# Metabolites in nasal lavage fluid from healthy children (HILIC LC-MS, negative mode)

Both nasal cavities of healthy children were irrigated with sterile saline, and the cell-free supernatant of the lavage fluid was analysed by untargeted LC-MS. These children served as controls in a study of Henoch-Schonlein purpura, an IgA-mediated small-vessel vasculitis of childhood. Negative-mode ionization favours organic acids, fatty acids and sulfated compounds.

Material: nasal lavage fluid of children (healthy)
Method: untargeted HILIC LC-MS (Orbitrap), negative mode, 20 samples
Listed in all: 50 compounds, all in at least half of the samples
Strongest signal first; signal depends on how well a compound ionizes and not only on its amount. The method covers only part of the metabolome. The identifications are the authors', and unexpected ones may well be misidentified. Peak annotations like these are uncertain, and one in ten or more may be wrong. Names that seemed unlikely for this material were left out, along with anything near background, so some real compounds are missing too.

Lactic acid
Pyruvic acid
Cholesterol sulfate
FA 16:1
3-Methyl-2-oxovaleric acid
Allantoin
Uracil
Lauric acid
Propionic acid
Phenol sulfate
3-Methyl-2-oxobutanoic acid
Benzoic acid
Capric acid
Caproic acid
Phenyllactic acid
13-HODE
Arginine
Glycolic acid
FA 20:1
Glyceric acid
Succinic acid
Dihomo-gamma-linolenic acid
Myristoleic acid
Arachidic acid
Hydroxyisocaproic acid
Citrulline
FA 24:1
FA 20:2
Thymine
Indoxyl sulfate
Glycine
Deoxyuridine
Pseudouridine
Malic acid
Glucose
myo-Inositol
Isovaleric acid
FA 22:4
Xanthine
Phenylacetylglycine
Ala-Leu
PE P-16:0/20:4
PE P-18:1_18:1
PE P-18:0/18:1
Phenylacetic acid
PE 18:0_20:4
Fumaric acid
N-Acetylneuraminic acid
PE 16:0_18:2
Hydroxyphenyllactic acid

Lactic and pyruvic acids lead the list, alongside cholesterol sulfate, which is made by squamous epithelia, and a range of free fatty acids. Because lavage dilutes the airway surface liquid by differing amounts, levels reflect both secretion composition and recovery volume.